TG 20:1_36:3

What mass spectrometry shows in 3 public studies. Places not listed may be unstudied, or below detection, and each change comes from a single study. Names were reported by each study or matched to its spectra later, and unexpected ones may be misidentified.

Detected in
- N/TERT-1 cells (Homo sapiens)  1 study
- breast cancer cell lines (Homo sapiens)  1 study
- EO771 cells (Mus musculus)  1 study

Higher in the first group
- mouse EO771 breast cancer cells | palmitoleic acid (5 µM, 2 days) vs DMSO | 7.1× (n=3)